== Cadaverine ==

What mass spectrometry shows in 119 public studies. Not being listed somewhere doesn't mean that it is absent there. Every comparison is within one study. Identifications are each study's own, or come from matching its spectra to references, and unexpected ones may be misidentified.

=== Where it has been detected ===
- feces (Homo sapiens) | 25 studies
- feces (Mus musculus) | 12 studies
- rumen fluid (Bos taurus) | 6 studies
- cecal contents (Mus musculus) | 6 studies
- cecal contents (Gallus gallus) | 3 studies
- blood plasma (Homo sapiens) | 3 studies
- feces (Rattus norvegicus) | 3 studies
- rectal contents (Bos taurus) | 2 studies
- cultured cells (Escherichia coli) | 2 studies
- saliva (Homo sapiens) | 2 studies
- cultured cells (Klebsiella pneumoniae) | 2 studies
- blood plasma (Mus musculus) | 2 studies
- cecal contents (Rattus norvegicus) | 2 studies
- intestinal contents (Acrossocheilus fasciatus) | 1 study
- jejunal contents (Anas platyrhynchos) | 1 study
- whole body (Anopheles coluzzii with Plasmodium falciparum) | 1 study
- hindgut (Apis mellifera) | 1 study
- cultured cells (Bacteria) | 1 study
- rumen fluid (Bos grunniens) | 1 study
- feces (Bos taurus) | 1 study
- young adult (Caenorhabditis elegans) | 1 study
- leaf (Camellia lanceoleosa) | 1 study
- root (Camellia lanceoleosa) | 1 study
- stem (Camellia lanceoleosa) | 1 study
- flower (Camellia lanceoleosa) | 1 study
- seed coat (Camellia lanceoleosa) | 1 study
- cultured cells (Candidatus Pelagibacter) | 1 study
- cultured cells (Chlorella sp.) | 1 study
- root (Cucurbita pepo) | 1 study
- bract (Ephedra monosperma) | 1 study
- stem (Ephedra monosperma) | 1 study
- feces (Felis catus) | 1 study
- cecum (Gallus gallus) | 1 study
- jejunal contents (Gallus gallus) | 1 study
- feces (Gallus gallus) | 1 study
- leaf (Glycine max) | 1 study
- root (Glycine max) | 1 study
- seed (Glycine max) | 1 study
- stem (Glycine max) | 1 study
- cultured cells (Hannaella zeae) | 1 study
- colorectal tumor (Homo sapiens) | 1 study
- colostrum (Homo sapiens) | 1 study
- sputum (Homo sapiens) | 1 study
- 22Rv1 cells (Homo sapiens) | 1 study
- colon (Macaca fascicularis) | 1 study
- hemolymph (Macrobrachium rosenbergii) | 1 study
- feces (Mus musculus with Romboutsia ilealis) | 1 study
- feces (Mus musculus with Saccharomyces boulardii) | 1 study
- mammary epithelial organoids (Mus musculus) | 1 study
- colorectal tumor (Mus musculus) | 1 study
- gut contents (Mus musculus) | 1 study
- colon contents (Mus musculus) | 1 study
- placenta (Mus musculus) | 1 study
- leaf (Nicotiana tabacum) | 1 study
- rumen fluid (Ovis aries) | 1 study
- feces (Panthera tigris altaica) | 1 study
- rhizome (Paris fargesii) | 1 study
- rhizome (Paris forrestii) | 1 study
- rhizome (Paris polyphylla var. yunnanensis) | 1 study
- cultured cells (Pasteurella multocida) | 1 study
- hepatopancreas (Penaeus vannamei) | 1 study
- cultured cells (Proteus mirabilis) | 1 study
- cultured cells (Salmonella enterica) | 1 study
- intestinal contents (Siniperca chuatsi) | 1 study
- leaf (Solanum tuberosum) | 1 study
- cultured cells (Streptomyces virginiae) | 1 study
- cecal content (Sus scrofa) | 1 study
- feces (Trachemys scripta elegans) | 1 study
- hindgut (microbial community with Apis mellifera) | 1 study
- supragingival dental plaque (microbial community with Homo sapiens) | 1 study
- hindgut (microbial community with Bombus terrestris) | 1 study

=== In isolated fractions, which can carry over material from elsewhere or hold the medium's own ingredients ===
- cultured cells, culture medium (Enterococcus faecium) | 1 study
- cultured cells, cell extract (Escherichia coli) | 1 study
- cultured cells, culture medium (Escherichia coli) | 1 study
- cultured cells, culture medium (Klebsiella aerogenes) | 1 study
- cultured cells, culture medium (Lacticaseibacillus rhamnosus) | 1 study
- cultured cells, culture medium (Morganella morganii) | 1 study
- synthetic bacterial community culture, culture medium (microbial community) | 1 study
- gut microbiome culture, culture medium (microbial community) | 1 study

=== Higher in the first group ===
- cecal contents of C57 mice; DSS-induced colitis vs healthy control: 3.3× (n=8)
- cells of the halotolerant microalga Chlorella sp. AMC-2 grown in synthetic aquaculture wastewater with 100 µg/L norfloxacin; 15 ppt vs 1 ppt salinity, both with 100 µg/L norfloxacin: 20× (n=3)
- cells of the clinical Escherichia coli isolate B36; pooled human serum vs RPMI medium (2 h): 12× (n=6)
- Escherichia coli K-12 cells grown in shake flasks; stationary phase (1 d) vs exponential phase, on glucose: 5× (n=3)
- Escherichia coli K-12 cells grown in shake flasks; stationary phase (3 d) vs exponential phase, on glucose: 58× (n=3)
- faeces of 8-week-old male C57BL/6 mice; antibiotic cocktail (3 days) vs untreated: 22× (n=38)
- colonic and rectal feces of neonatal Wistar rats; sodium butyrate vs saline for 2 weeks, both after hypoxic-ischemic brain damage: 5.8× (n=6)
- human feces; infants vs their mothers: 18× (n=57)
- hindguts of gnotobiotic Apis mellifera carnica worker bees; colonized with full BeeCom vs microbiota-deprived: 3.5× (n=10)

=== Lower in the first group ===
- colorectal tumours of AOM/DSS-treated female C57BL/6J mice; Peptostreptococcus stomatis vs no bacterial intervention: 1.6× (n=3)
- mycelium of Streptomyces strain KH13 (Streptomyces virginiae) scraped from CPDA plates; confrontation culture with fungal pathogen vs KH13 grown alone: 2.1× (n=3)
- feces of human infants at risk of allergy; 12 months vs 6 months, vaginally delivered non-allergic infants: 2.1× (n=39)
- colonic and rectal feces of neonatal Wistar rats; hypoxic-ischemic brain damage vs sham surgery, both given saline: 1.9× (n=6)
- feces of infants with IgE-mediated cow's milk allergy; 6 months vs baseline of synbiotic-supplemented amino acid formula, infants who outgrew the allergy: 5.9× (n=14)
- hindguts of gnotobiotic Apis mellifera carnica worker bees; BeeCom lacking Bombilactobacillus vs full BeeCom: 2.6× (n=10)
- 3D organoids grown from primary mammary epithelial cells of TetO-cMYC/TetO-Neu/MMTV-rtTA mice; tumor (oncogenes induced) vs normal (never induced): 1.8× (n=13)
- stems of field-grown Ephedra monosperma plants; fourth vs first developmental stage, stems: 1.5× (n=3)
- stems of Glycine max plants at 85 days; high-protein low-oil substitution line vs Suinong14: 7.3× (n=6)

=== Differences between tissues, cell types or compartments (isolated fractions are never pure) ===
- Camellia lanceoleosa; flower vs leaf: 1.8× lower (n=3)
- Camellia lanceoleosa; root vs leaf: 5.5× higher (n=3)
- Ephedra monosperma; stem vs bract, first developmental stage: 3.2× lower (n=3)
- Ephedra monosperma; stem vs bract, second developmental stage: 2× lower (n=3)
- Ephedra monosperma; stem vs bract, third developmental stage: 2.8× lower (n=3)
- Ephedra monosperma; stem vs bract, fourth developmental stage: 4.1× lower (n=3)
- Camellia lanceoleosa; stem vs leaf: 3.6× higher (n=3)